## Lipid changes in wheat (Triticum aestivum) anthers from early to mid-anthesis

Wheat anthers were collected at Zadoks stage 60 (start of flowering) and stage 65 (mid-flowering) and profiled by normal-phase LC-MS in positive ion mode. Anthers are where Fusarium head blight infections usually begin, and phosphatidylcholine from anthers has been proposed to promote fungal growth.

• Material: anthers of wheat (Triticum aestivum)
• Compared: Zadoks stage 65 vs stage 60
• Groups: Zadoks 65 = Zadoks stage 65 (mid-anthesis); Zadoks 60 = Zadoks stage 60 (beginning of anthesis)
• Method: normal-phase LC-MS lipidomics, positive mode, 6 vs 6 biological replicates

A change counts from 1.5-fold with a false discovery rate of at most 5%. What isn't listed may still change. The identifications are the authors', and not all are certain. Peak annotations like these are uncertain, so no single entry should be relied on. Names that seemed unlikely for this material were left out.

Of 19 compounds compared, 2 were higher and 4 lower in “Zadoks 65” than in “Zadoks 60”.

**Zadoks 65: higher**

| Molecule | Fold change | Replicates agreeing |
| --- | --- | --- |
| PC 16:0_18:2 | 2.2× | 6/6 |
| LPC 18:2 | 1.8× | 6/6 |

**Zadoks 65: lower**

| Compound | Fold change | Replicates agreeing |
| --- | --- | --- |
| DG 16:0_18:2 | 1.8× | 6/6 |
| LPC 18:1 | 1.7× | 6/6 |
| PE 16:0_18:3 | 1.6× | 6/6 |
| PE 18:1_18:2 | 1.5× | 6/6 |

PC 16:0_18:2 and LPC 18:2 rise by mid-anthesis. DG 16:0_18:2, LPC 18:1 and two phosphatidylethanolamines fall. All these changes are under threefold.